**Metabolites in skeletal muscle of adult female Esr1-floxed control mice**

This sample is skeletal muscle from 8-month-old female C57BL/6 mice with a floxed but intact Esr1 gene, which encodes estrogen receptor alpha. They served as Cre-negative controls for mice lacking the receptor in muscle. The frozen tissue was analysed by untargeted liquid chromatography–tandem mass spectrometry across several chromatographic modes.

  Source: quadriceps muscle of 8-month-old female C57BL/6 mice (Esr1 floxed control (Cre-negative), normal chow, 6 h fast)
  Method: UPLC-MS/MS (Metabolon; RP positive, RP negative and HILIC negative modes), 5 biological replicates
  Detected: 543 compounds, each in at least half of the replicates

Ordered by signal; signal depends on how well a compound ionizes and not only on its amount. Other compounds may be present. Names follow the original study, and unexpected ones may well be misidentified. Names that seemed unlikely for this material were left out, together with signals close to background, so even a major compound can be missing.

| molecule | detected in |
| --- | --- |
| Creatine | 5/5 |
| Anserine | 5/5 |
| Palmitic acid | 5/5 |
| Oleic acid or Vaccenic acid | 5/5 |
| Linoleic acid | 5/5 |
| CAR 2:0 | 5/5 |
| Glutamine | 5/5 |
| Taurine | 5/5 |
| Lactic acid | 5/5 |
| 5-Aminovaleric acid betaine | 5/5 |
| Nicotinamide | 5/5 |
| Stearic acid | 5/5 |
| Carnosine | 5/5 |
| Carnitine | 5/5 |
| Alanine | 5/5 |
| Glutamic acid | 5/5 |
| Palmitoleic acid | 5/5 |
| Proline | 5/5 |
| Creatinine | 5/5 |
| PC 16:0_20:4 | 5/5 |
| PC 16:0_18:1 | 5/5 |
| Choline | 5/5 |
| PC 16:0_18:2 | 5/5 |
| Phenylalanine | 5/5 |
| Isoleucine | 5/5 |
| Leucine | 5/5 |
| LPC 16:0 | 5/5 |
| Arginine | 5/5 |
| CAR 18:1 | 5/5 |
| CAR 16:0 | 5/5 |
| IMP | 5/5 |
| Arachidonic acid | 5/5 |
| Phosphate | 5/5 |
| Lysine | 5/5 |
| trans-4-Hydroxyproline | 5/5 |
| Glycine | 5/5 |
| Citrulline | 5/5 |
| Malic acid | 5/5 |
| Docosahexaenoic acid | 5/5 |
| Betaine | 5/5 |
| DG 18:1_18:2 | 5/5 |
| PC 18:0_20:4 | 5/5 |
| Valine | 5/5 |
| CAR 18:2 (tentative) | 5/5 |
| Methionine | 5/5 |
| Myristic acid | 5/5 |
| PC 16:0_16:1 (tentative) | 5/5 |
| Cer 18:1;O2/18:0 (tentative) | 5/5 |
| SM 18:1;O2/24:1 or SM 18:2;O2/24:0 (tentative) | 5/5 |
| Threonine | 5/5 |
| PC 18:0_18:2 (tentative) | 5/5 |
| Urea | 5/5 |
| PI 18:0_20:4 | 5/5 |
| FA 18:3 | 5/5 |
| PC 16:0_16:0 | 5/5 |
| PC 18:0_18:1 | 5/5 |
| Tyrosine | 5/5 |
| Aspartic acid | 5/5 |
| Serine | 5/5 |
| CAR 16:1 (tentative) | 5/5 |
| CAR 18:0 | 5/5 |
| PC 18:2_20:4 (tentative) | 5/5 |
| Glycerophosphocholine | 5/5 |
| LPC 18:0 | 5/5 |
| DG 16:0_18:2 (tentative) | 5/5 |
| Deoxycarnitine | 5/5 |
| Glucose | 5/5 |
| Asparagine | 5/5 |
| Pentadecanoic acid | 5/5 |
| SM 18:1;O2/18:0 | 5/5 |
| Inosine | 5/5 |
| CAR 14:0 | 5/5 |
| MG 16:0 | 5/5 |
| 1-Methylhistamine | 5/5 |
| DG 18:1_18:1 (tentative) | 5/5 |
| MG 18:1 | 5/5 |
| PE 18:0_20:4 | 5/5 |
| FA 22:5 | 5/5 |
| Trimethylamine N-oxide | 5/5 |
| N6,N6,N6-Trimethyllysine | 5/5 |
| PC 18:2_18:2 | 5/5 |
| Phosphocholine | 5/5 |
| Histamine | 5/5 |
| Tryptophan | 5/5 |
| Cholesterol | 5/5 |
| MG 18:2 | 5/5 |
| 3-Hydroxybutyrylcarnitine | 5/5 |
| PC 18:1_18:2 (tentative) | 5/5 |
| DG 16:0_18:1 (tentative) | 5/5 |
| LPC 18:1 | 5/5 |
| CAR 20:1 (tentative) | 5/5 |
| DG 34:3 (tentative) | 5/5 |
| PC 16:0_18:0 | 5/5 |
| LPC 18:2 | 5/5 |
| FA 20:3 | 5/5 |
| Pantothenic acid | 5/5 |
| SM 34:1;O2 | 5/5 |
| CAR 20:2 (tentative) | 5/5 |
| PE 18:0_18:2 (tentative) | 5/5 |
| FA 20:1 | 5/5 |
| LPE 18:0 | 5/5 |
| DG 16:0_22:6 (tentative) | 5/5 |
| LPE 16:0 | 5/5 |
| FA 17:1 | 5/5 |
| LPC 16:1 (tentative) | 5/5 |
| DG 18:2_22:6 (tentative) | 5/5 |
| SM 18:1;O2/22:0 (tentative) | 5/5 |
| CAR 4:0 | 5/5 |
| Heptadecanoic acid | 5/5 |
| FA 22:4 | 5/5 |
| Cer 18:1;O2/16:0 | 5/5 |
| Citric acid | 5/5 |
| 2-Phosphoglyceric acid | 5/5 |
| DG 18:2_18:2 (tentative) | 5/5 |
| Trigonelline | 5/5 |
| CAR 14:1 (tentative) | 5/5 |
| N-Acetylaspartic acid | 5/5 |
| DG 16:1_18:1 (tentative) | 5/5 |
| N6-Carboxymethyllysine | 5/5 |
| Threonic acid | 5/5 |
| 3-Phosphoglyceric acid | 5/5 |
| Methionine sulfoxide | 5/5 |
| SM 18:1;O2/24:0 | 5/5 |
| PE P-18:1/18:1 (tentative) | 5/5 |
| PS 18:0_18:1 | 5/5 |
| Histidine | 5/5 |
| EPA | 5/5 |
| PG 16:0_18:1 | 5/5 |
| DG 18:1_20:4 (tentative) | 5/5 |
| Hypoxanthine | 5/5 |
| FA 20:2 | 5/5 |
| DG 18:2_18:3 (tentative) | 5/5 |
| UMP | 5/5 |
| PC P-16:0/16:0 (tentative) | 5/5 |
| Galactonic acid | 5/5 |
| SM 38:1;O2 (tentative) | 5/5 |
| SM 42:3;O2 (tentative) | 5/5 |
| Cer 18:2;O2/18:0 (tentative) | 5/5 |
| 5-Aminopentanoic acid | 5/5 |
| DG 18:0_22:6 (tentative) | 5/5 |
| Arachidic acid | 5/5 |
| PE 16:0_20:4 (tentative) | 5/5 |
| N5-Acetylornithine | 5/5 |
| DG 18:0_20:4 (tentative) | 5/5 |
| CAR 20:4 | 5/5 |
| Fumaric acid | 5/5 |
| PE P-16:0/18:1 (tentative) | 5/5 |
| CAR 3:0 | 5/5 |
| myo-Inositol | 5/5 |
| Glyceric acid | 5/5 |
| Uridine | 5/5 |
| 3-Methylhistidine | 5/5 |
| SM 37:1;O2 (tentative) | 5/5 |
| DG 16:0_20:4 (tentative) | 5/5 |
| Xanthine | 5/5 |
| N-Acetylneuraminic acid | 5/5 |
| PE 16:0_18:1 | 5/5 |
| Ornithine | 5/5 |
| PE 18:1_20:4 (tentative) | 5/5 |
| Ribose 1-phosphate | 5/5 |
| Maltotriose | 5/5 |
| CAR 8:0 | 5/5 |
| Phosphoenolpyruvic acid | 5/5 |
| LPI 18:0 | 5/5 |
| 15-Methylpalmitic acid | 5/5 |
| Glutathione disulfide | 5/5 |
| PI 18:1_20:4 (tentative) | 5/5 |
| Pipecolic acid | 5/5 |
| 4-(Methylamino)butanoic acid | 5/5 |
| Ergothioneine | 5/5 |
| Galactitol | 5/5 |
| PE P-18:0/18:1 | 5/5 |
| GMP | 5/5 |
| Allantoin | 5/5 |
| Hypotaurine | 5/5 |
| SM 36:0;O2 (tentative) | 5/5 |
| Dimethylglycine | 5/5 |
| PE 16:0_18:2 | 5/5 |
| DG 18:2_20:4 (tentative) | 5/5 |
| LPE 18:1 | 5/5 |
| SM 18:0;O2/16:0 (tentative) | 5/5 |
| PC P-16:0/18:1 (tentative) | 5/5 |
| GABA | 5/5 |
| N-Palmitoyltaurine | 5/5 |
| DG 18:0_18:2 (tentative) | 5/5 |
| Cytidine | 5/5 |
| SM 18:1;O2/23:0 (tentative) | 5/5 |
| DG 14:0_18:1 or DG 16:0_16:1 (tentative) | 5/5 |
| PC 18:2_18:3 (tentative) | 5/5 |
| LPE P-16:0 (tentative) | 5/5 |
| PI 18:0_18:2 | 5/5 |
| PE P-18:0/20:4 (tentative) | 5/5 |
| ADMA or SDMA | 5/5 |
| SM 35:1;O2 | 5/5 |
| N1-Methyl-4-pyridone-3-carboxamide | 5/5 |
| PS 18:0_18:2 | 5/5 |
| FA 14:1 | 5/5 |
| Tauromuricholic acid | 4/5 |
| N-Acetylaspartylglutamic acid | 5/5 |
| CAR 18:3 (tentative) | 5/5 |
| Maltose | 5/5 |
| FA 19:1 | 5/5 |
| Mannitol or Sorbitol | 5/5 |
| PE P-16:0/20:4 (tentative) | 5/5 |
| MG 16:1 (tentative) | 5/5 |
| DG 16:1_18:2 (tentative) | 5/5 |
| Taurocholic acid | 4/5 |
| CAR 22:6 (tentative) | 5/5 |
| LPS 18:0 (tentative) | 5/5 |
| 13-HODE or 9-HODE | 5/5 |
| CAR 12:0 | 5/5 |
| CAR 17:0 (tentative) | 5/5 |
| CAR 20:3 (tentative) | 5/5 |
| DG 16:1_16:1 (tentative) | 5/5 |
| Adenine | 5/5 |
| PS 18:0_20:4 | 5/5 |
| PE 18:0_18:1 | 5/5 |
| Mead acid | 5/5 |
| Isocitric acid | 5/5 |
| LPC P-16:0 (tentative) | 5/5 |
| DG 14:0_18:2 (tentative) | 5/5 |
| PE 18:1_18:2 (tentative) | 5/5 |
| Erythronic acid (tentative) | 5/5 |
| CMP | 5/5 |
| 1-Methylhistidine | 5/5 |
| DG 16:0_16:0 (tentative) | 5/5 |
| Glycerophosphoglycerol | 5/5 |
| Glutathione | 5/5 |
| CAR 6:0 | 5/5 |
| Cer 42:3;O2 (tentative) | 5/5 |
| LPE 18:2 (tentative) | 5/5 |
| DG 16:0_20:3 (tentative) | 4/5 |
| PC 16:1_18:3 (tentative) | 5/5 |
| 4-Guanidinobutanoic acid | 5/5 |
| CAR 22:5 (tentative) | 5/5 |
| DG 18:1_18:3 (tentative) | 5/5 |
| 2-Hydroxypalmitic acid | 5/5 |
| Sphingosine | 5/5 |
| 5'-Methylthioadenosine | 5/5 |
| Dehydroascorbic acid | 5/5 |
| 3-Ureidopropionic acid | 5/5 |
| Sulfate (tentative) | 5/5 |
| Mannose | 5/5 |
| CAR 15:0 (tentative) | 5/5 |
| CAR 20:0 (tentative) | 5/5 |
| Acetylglycine | 5/5 |
| Gulonic acid (tentative) | 5/5 |
| DG 16:0_18:3 (tentative) | 5/5 |
| Glycerophosphoethanolamine | 5/5 |
| Pyroglutamic acid | 5/5 |
| PI 16:0_20:4 (tentative) | 5/5 |
| SM 18:1;O2/22:1 or SM 18:2;O2/22:0 or SM 16:1;O2/24:1 (tentative) | 5/5 |
| Ribulose 5-phosphate or Xylulose 5-phosphate | 5/5 |
| Guanidoacetic acid | 5/5 |
| N-Acetylserine | 5/5 |
| Ribose 5-phosphate | 5/5 |
| Guanidinoethyl sulfonate | 5/5 |
| LPC 16:0 (tentative) | 5/5 |
| HexCer 18:1;O2/18:0 | 5/5 |
| Nicotinamide N-oxide | 5/5 |
| CAR 5:0 | 5/5 |
| MG 14:0 | 5/5 |
| PC P-16:0/18:2 (tentative) | 5/5 |
| Nonadecanoic acid | 5/5 |
| Succinylcarnitine | 5/5 |
| 3-Hydroxybutyric acid | 5/5 |
| Deoxycytidine | 5/5 |
| Sedoheptulose 7-phosphate | 5/5 |
| Glycerol | 5/5 |
| N-Acetyltaurine | 5/5 |
| LPE P-18:0 (tentative) | 5/5 |
| LPS 16:0 (tentative) | 5/5 |
| 3-Hydroxyhexadecanoic acid | 5/5 |
| SM 18:2;O2/16:0 or SM 18:1;O2/16:1 (tentative) | 5/5 |
| SM 18:1;O2/18:1 or SM 18:2;O2/18:0 | 5/5 |
| 2-Aminoadipic acid | 5/5 |
| 4-Hydroxynonenal glutathione | 5/5 |
| ADP | 5/5 |
| PE P-16:0/18:2 (tentative) | 5/5 |
| PC 16:0_18:3 (tentative) | 5/5 |
| LPE P-18:1 (tentative) | 5/5 |
| 1,5-Anhydroglucitol | 5/5 |
| PE P-18:1/18:2 (tentative) | 5/5 |
| Glycerophosphoinositol (tentative) | 5/5 |
| PE 18:2_20:4 (tentative) | 5/5 |
| Arabonic acid or Xylonic acid | 5/5 |
| Homocitrulline | 5/5 |
| Glutaric acid | 5/5 |
| Sarcosine | 5/5 |
| Glucose 6-phosphate | 5/5 |
| MG 22:6 | 5/5 |
| Indoxyl sulfate | 5/5 |
| LPC 18:3 (tentative) | 5/5 |
| Spermidine | 5/5 |
| LPI 20:4 (tentative) | 5/5 |
| N-Stearoyltaurine | 5/5 |
| UDP-glucuronic acid | 5/5 |
| Phenol sulfate | 5/5 |
| CAR 3:0;DC | 5/5 |
| SM 41:2;O2 (tentative) | 5/5 |
| Oleoyl ethanolamide | 5/5 |
| Cer 38:1;O2 (tentative) | 5/5 |
| N-Acetylmethionine | 5/5 |
| CAR 22:4 (tentative) | 5/5 |
| AMP | 5/5 |
| N-Oleoyl taurine | 5/5 |
| N-Methylalanine | 5/5 |
| Stearoyl ethanolamide | 5/5 |
| Stachydrine | 5/5 |
| Adenosine | 5/5 |
| Palmitoylethanolamide | 5/5 |
| N-Acetylmethionine sulfoxide | 5/5 |
| FA 22:1 | 5/5 |
| Phosphoethanolamine | 5/5 |
| 2-Hydroxystearic acid | 5/5 |
| N-Acetylthreonine | 5/5 |
| Methylguanidine | 5/5 |
| UDP-glucose | 5/5 |
| PE 18:2_18:2 (tentative) | 5/5 |
| Pyridoxamine 5'-phosphate | 5/5 |
| Ribonic acid | 5/5 |
| Cholest-4-en-3-one | 5/5 |
| Cer 18:0;O2/16:0 | 5/5 |
| 4-Hydroxyphenyllactic acid | 5/5 |
| SM 39:1;O2 (tentative) | 5/5 |
| 3-Hydroxystearic acid | 5/5 |
| 4-Hydroxybutyric acid | 3/5 |
| 2-Oxoglutaric acid | 5/5 |
| CAR 10:0 | 5/5 |
| LPG 16:0 (tentative) | 5/5 |
| 7-Hydroxycholesterol | 5/5 |
| LPE 20:4 (tentative) | 5/5 |
| S-Adenosylhomocysteine | 5/5 |
| N1-Methyl-2-pyridone-5-carboxamide | 5/5 |
| DG 30:1 (tentative) | 5/5 |
| S-Adenosylmethionine | 5/5 |
| PG 16:0_16:0 | 5/5 |
| Hippuric acid | 5/5 |
| 3-Hydroxy-3-methylglutaric acid | 5/5 |
| Guanosine | 5/5 |
| CAR 22:1 (tentative) | 5/5 |
| p-Cresol sulfate | 5/5 |
| N-Monomethylarginine | 5/5 |
| 17-Methylstearic acid | 5/5 |
| 2-Hydroxybutyric acid or 2-Hydroxyisobutyric acid | 5/5 |
| MG 22:6 (tentative) | 5/5 |
| Pyroglutamine (tentative) | 5/5 |
| 2-Hydroxyadipic acid | 5/5 |
| CAR 10:1 | 5/5 |
| Glycerol 3-phosphate | 5/5 |
| Fructose | 5/5 |
| Cysteine-glutathione disulfide | 5/5 |
| PE 16:0_16:0 (tentative) | 5/5 |
| N-Methylproline | 5/5 |
| DG 32:1 (tentative) | 5/5 |
| SM 18:0;O2/22:0 (tentative) | 5/5 |
| Tiglylcarnitine | 5/5 |
| Gluconic acid | 5/5 |
| UDP-N-acetylglucosamine or UDP-N-acetylgalactosamine | 5/5 |
| 4-Ethylphenyl sulfate | 5/5 |
| CDP-choline | 5/5 |
| Stearidonic acid | 5/5 |
| LacCer 18:1;O2/18:0 (tentative) | 5/5 |
| LPC 20:4 (tentative) | 5/5 |
| Phenylacetylglycine | 5/5 |
| 2-Hydroxy-3-methylbutyric acid | 5/5 |
| Homoarginine | 5/5 |
| LPE 18:0 (tentative) | 5/5 |
| FAD | 5/5 |
| PC P-16:0/16:1 (tentative) | 5/5 |
| N-Acetylglutamine | 5/5 |
| Sphingadienine (tentative) | 5/5 |
| 12,13-DiHOME | 5/5 |
| Imidazolepropionic acid | 5/5 |
| Cer 18:2;O2/22:0 (tentative) | 5/5 |
| SM 33:1;O2 (tentative) | 5/5 |
| LPI 16:0 | 5/5 |
| 7-Methylguanine | 5/5 |
| N-Acetylglutamic acid | 5/5 |
| 12-HETE | 5/5 |
| Mannose 6-phosphate | 5/5 |
| SM 38:0;O2 (tentative) | 5/5 |
| LPG 18:2 (tentative) | 5/5 |
| MG 20:4 | 4/5 |
| Cysteine | 5/5 |
| SM 18:1;O2/14:0 or SM 16:1;O2/16:0 (tentative) | 5/5 |
| Orotidine | 5/5 |
| Arabitol or Xylitol | 5/5 |
| Uric acid | 5/5 |
| Sphinganine | 5/5 |
| Maleic acid | 5/5 |
| HexCer 18:1;O2/16:0 | 5/5 |
| Pyruvic acid | 5/5 |
| Argininosuccinic acid | 5/5 |
| N-Glycolylneuraminic acid | 5/5 |
| CMP-N-acetylneuraminic acid | 5/5 |
| DG 14:0_16:0 | 5/5 |
| Kynurenine | 5/5 |
| Ribitol | 5/5 |
| Pseudouridine | 5/5 |
| Tauroursodeoxycholic acid | 3/5 |
| Methionine sulfone | 5/5 |
| Pyridoxal 5'-phosphate | 5/5 |
| N-Formylanthranilic acid | 5/5 |
| Thymidine | 5/5 |
| FA 12:1 | 3/5 |
| 1-Methyladenosine | 5/5 |
| Maltotetraose | 5/5 |
| Hexose diphosphate | 5/5 |
| 2-Hydroxyglutaric acid | 5/5 |
| Equol sulfate | 5/5 |
| Val-Gly | 5/5 |
| N1-Acetylspermidine | 5/5 |
| 3-Hydroxydodecanoic acid | 5/5 |
| Galactosylhydroxylysine | 5/5 |
| Galactose 1-phosphate | 5/5 |
| Azelaic acid | 5/5 |
| Ethylmalonic acid | 5/5 |
| 9,10-DiHOME | 5/5 |
| Campesterol | 5/5 |
| Pro-Gly | 5/5 |
| LPI 18:1 (tentative) | 5/5 |
| Ile-Gly | 5/5 |
| Uracil | 5/5 |
| 3-Hydroxyisobutyric acid | 5/5 |
| UDP-galactose | 5/5 |
| SM 39:2;O2 (tentative) | 5/5 |
| Pimelic acid | 5/5 |
| Adenosine 3',5'-diphosphate | 5/5 |
| N-Acetylarginine | 5/5 |
| LPG 18:1 (tentative) | 4/5 |
| 14-HDoHE or 17-HDoHE | 5/5 |
| 15-HETE | 5/5 |
| Methylmalonic acid | 5/5 |
| 3-Hydroxydecanoic acid | 5/5 |
| Thiamine | 5/5 |
| Taurochenodeoxycholic acid | 3/5 |
| Cer 32:1;O2 (tentative) | 5/5 |
| CDP-ethanolamine | 5/5 |
| Taurodeoxycholic acid | 3/5 |
| MG 18:3 | 3/5 |
| Phe-Gly | 5/5 |
| S-Methylcysteine | 5/5 |
| FA 22:2 | 5/5 |
| Linoleoyl ethanolamide | 5/5 |
| Pyridoxal | 5/5 |
| CAR 22:0 (tentative) | 5/5 |
| N-Acetylcarnosine | 5/5 |
| N-Acetylalanine | 5/5 |
| N-Acetylglucosamine or N-Acetylgalactosamine | 5/5 |
| Gly-Leu | 5/5 |
| LPS 18:1 | 5/5 |
| Deoxycholic acid | 4/5 |
| N-Acetylasparagine | 5/5 |
| Carboxyethyl-GABA | 5/5 |
| 2-Hydroxydecanoic acid | 5/5 |
| Inositol 1-phosphate | 5/5 |
| NAD+ | 5/5 |
| Indolelactic acid | 4/5 |
| Pantetheine 4'-phosphate | 5/5 |
| Hexanoylglycine | 5/5 |
| SM 18:2;O2/23:1 (tentative) | 5/5 |
| LPG 18:0 | 5/5 |
| Gly-Val | 5/5 |
| 3-Hydroxyoctanoic acid | 5/5 |
| Imidazolelactic acid | 5/5 |
| CAR 4:0;DC | 4/5 |
| beta-Muricholic acid | 5/5 |
| Orotic acid | 5/5 |
| 1-Methylimidazoleacetic acid | 5/5 |
| 12-HHTrE | 5/5 |
| Methyl phosphate | 5/5 |
| Deoxyuridine | 5/5 |
| Ophthalmic acid | 5/5 |
| Guanine | 5/5 |
| Phe-Ala | 5/5 |
| LPC 24:0 | 5/5 |
| 3-Hydroxyhexanoic acid | 5/5 |
| Thioproline | 5/5 |
| Chiro-inositol | 5/5 |
| 3-Hydroxyisovaleric acid | 5/5 |
| p-Cresol glucuronide (tentative) | 5/5 |
| Corticosterone | 4/5 |
| Oleoylcholine | 5/5 |
| MG 20:3 | 4/5 |
| N-Acetylglucosamine 1-phosphate | 5/5 |
| CAR 24:0 (tentative) | 4/5 |
| Indole-3-propionic acid | 5/5 |
| AICAR | 5/5 |
| Nicotinamide riboside | 4/5 |
| Cinnamoylglycine | 5/5 |
| CAR 24:1 (tentative) | 3/5 |
| gamma-Glu-Thr | 5/5 |
| Ribulose or Xylulose | 4/5 |
| 2'-O-Methylcytidine | 4/5 |
| Dimethylmalonic acid | 4/5 |
| N-Formylmethionine | 5/5 |
| N6-Acetyllysine | 5/5 |
| Phenyllactic acid | 5/5 |
| Cystine | 4/5 |
| Pyridoxamine | 5/5 |
| 6-Phosphogluconic acid | 5/5 |
| Palmitoleoyl ethanolamide (tentative) | 4/5 |
| Sebacic acid | 4/5 |
| Cholic acid | 4/5 |
| Isovalerylglycine | 5/5 |
| N-Acetylphenylalanine | 5/5 |
| Tyr-Gly | 5/5 |
| 3-Methylcytidine | 3/5 |
| Adenosine 2'-phosphate | 5/5 |
| Thiamine pyrophosphate | 5/5 |
| Putrescine | 4/5 |
| Argininic acid (tentative) | 5/5 |
| N-Acetylglucosaminylasparagine | 5/5 |
| dTMP | 5/5 |
| 2-Methylcitric acid or Homocitric acid | 5/5 |
| 8-Hydroxyoctanoic acid | 4/5 |
| PRPP | 5/5 |
| Val-Leu | 5/5 |
| Taurohyodeoxycholic acid | 3/5 |
| Imidazoleacetic acid | 3/5 |
| gamma-Glu-Leu | 5/5 |
| Leu-Gly | 5/5 |
| Cytosine | 4/5 |
| gamma-Glu-Val | 5/5 |
| Dihydroxyacetone phosphate | 5/5 |
| Maltohexaose | 5/5 |
| N-Acetylleucine | 5/5 |
| C-Glycosyltryptophan | 5/5 |
| 3'-AMP | 5/5 |
| FMN | 5/5 |
| N-Acetylhistidine | 4/5 |
| Thiamine monophosphate | 5/5 |
| SM 18:2;O2/18:1 (tentative) | 3/5 |
| Trp-Gly | 5/5 |
| Phytosphingosine | 3/5 |
| 4-Pyridoxic acid | 4/5 |
| 2-Aminooctanoic acid | 3/5 |
| Glycerophosphoserine (tentative) | 4/5 |
| Ferulic acid 4-sulfate | 4/5 |
| Biopterin | 5/5 |
| Xanthosine | 4/5 |
| Deoxyinosine | 4/5 |

Creatine dominates the ranking, and anserine, carnosine, taurine and acetylcarnitine are among the most intense signals, a pattern that fits skeletal muscle. Free fatty acids (palmitic, oleic/vaccenic and linoleic acid) and phosphatidylcholines with 16:0 and 20:4 chains are prominent, as are long-chain acylcarnitines.